== PC 36:2 ==

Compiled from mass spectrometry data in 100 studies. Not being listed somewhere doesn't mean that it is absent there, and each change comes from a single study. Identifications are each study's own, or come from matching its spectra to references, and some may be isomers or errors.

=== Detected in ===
blood plasma (Homo sapiens) [11 studies]
blood serum (Homo sapiens) [8 studies]
liver (Mus musculus) [5 studies]
heart (Mus musculus) [5 studies]
blood serum (Mus musculus) [4 studies]
blood plasma (Mus musculus) [3 studies]
root (Arabidopsis thaliana) [2 studies]
shoot (Arabidopsis thaliana) [2 studies]
blood plasma (Macaca mulatta with Plasmodium knowlesi) [2 studies]
cultured cells (Saccharomyces cerevisiae) [2 studies]
skin (Anas platyrhynchos) [1 study]
whole body (Anopheles coluzzii with Plasmodium falciparum) [1 study]
seed (Arabidopsis thaliana) [1 study]
seedling (Arabidopsis thaliana) [1 study]
wing (Bombyx mori) [1 study]
young adult (Caenorhabditis elegans) [1 study]
adult (Caenorhabditis elegans) [1 study]
copepodite (Calanus helgolandicus with Calanus finmarchicus) [1 study]
lung (Canis lupus familiaris) [1 study]
lung (Canis lupus familiaris with Toxocara canis) [1 study]
seed (Chenopodium album) [1 study]
seed (Chenopodium formosanum) [1 study]
seed (Chenopodium quinoa) [1 study]
whole adult fly (Drosophila melanogaster) [1 study]
blood plasma (Gadus morhua) [1 study]
peripheral blood mononuclear cells (Homo sapiens) [1 study]
foreskin fibroblasts (Homo sapiens) [1 study]
Huh7 cells (Homo sapiens) [1 study]
iPSC-derived neural cells (Homo sapiens) [1 study]
skeletal muscle (Homo sapiens) [1 study]
heart left ventricle (Homo sapiens) [1 study]
breast cancer cell lines (Homo sapiens) [1 study]
neuroblastoma PDX-derived organoid cells (Homo sapiens) [1 study]
urine (Homo sapiens) [1 study]
breast milk (Homo sapiens) [1 study]
colorectal cancer organoids (Homo sapiens) [1 study]
HEK293 cells (Homo sapiens) [1 study]
esophageal squamous cell carcinoma cells (Homo sapiens) [1 study]
OVCAR-8 cells (Homo sapiens) [1 study]
corpus callosum (Homo sapiens) [1 study]
monocyte-derived macrophages (Homo sapiens with Mycobacterium tuberculosis) [1 study]
promastigotes (Leishmania donovani) [1 study]
colon (Macaca fascicularis) [1 study]
blood plasma (Macaca fascicularis with Plasmodium knowlesi) [1 study]
bone marrow plasma (Macaca fascicularis with Plasmodium knowlesi) [1 study]
blood plasma (Macaca mulatta with Plasmodium coatneyi) [1 study]
bone marrow plasma (Macaca mulatta with Plasmodium knowlesi) [1 study]
hepatopancreas (Macrobrachium rosenbergii) [1 study]
gastrocnemius muscle (Mus musculus) [1 study]
tear fluid (Mus musculus) [1 study]
C2C12 cells (Mus musculus) [1 study]
brain (Mus musculus) [1 study]
inner ear (Mus musculus) [1 study]
CD8-positive T cells (Mus musculus) [1 study]
brown adipose tissue (Mus musculus) [1 study]
colon contents (Mus musculus) [1 study]
colon contents (Mus musculus with Trichinella spiralis) [1 study]
alveolar macrophages (Mus musculus) [1 study]
ovary (Mytilus edulis) [1 study]
testis (Mytilus edulis) [1 study]
longissimus dorsi muscle (Ovis aries) [1 study]
blood serum (Rattus norvegicus) [1 study]
blood plasma (Rattus norvegicus) [1 study]
INS-1 cells (Rattus norvegicus) [1 study]
liver (Rattus norvegicus) [1 study]
cultured cells (Schizosaccharomyces pombe) [1 study]
leaf (Solanum lycopersicum) [1 study]
blood serum (Sus scrofa) [1 study]
leaf (Zea mays) [1 study]
ocean water column (microbial community) [1 study]

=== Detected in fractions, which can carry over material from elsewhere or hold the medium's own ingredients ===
bone marrow, blood plasma (Macaca mulatta with Plasmodium knowlesi) [1 study]
BV-2 cells, culture medium (Mus musculus) [1 study]
hepatocytes, lipid droplets (Mus musculus) [1 study]
SK-N-SH cells, virions (Tick-borne encephalitis virus with Homo sapiens) [1 study]
cultured cells, culture medium (Trypanosoma congolense) [1 study]
culture medium (Trypanosoma congolense) [1 study]

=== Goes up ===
high-fat diet vs normal diet, both with LPS — blood serum of LPS-treated mice — 2.1-fold (n=6)
96 h after activation vs naive (0 h) — splenic CD8+ T cells from 8-week-old C57BL/6J mice, cultured in vitro — 1.6-fold (n=3)
MMD re-expression vs empty vector, both in MMD knockout — human OVCAR-8 ovarian carcinoma cells — 1.6-fold (n=3)

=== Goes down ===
fasted 14 h vs fed, ATGL knockout — lipid droplets isolated from hepatocytes of male C57BL/6 mice — 1.5-fold (n=3)
doxycycline-induced STAT3 knockdown vs uninduced — human MDA-MB-231 breast cancer cells carrying a doxycycline-inducible STAT3 shRNA — 1.7-fold (n=3)
ire1a ire1b double mutant vs wild type, both on 0.003% DMSO mock — shoots of 14-day-old Arabidopsis thaliana seedlings grown in vitro — 1.6-fold (n=6)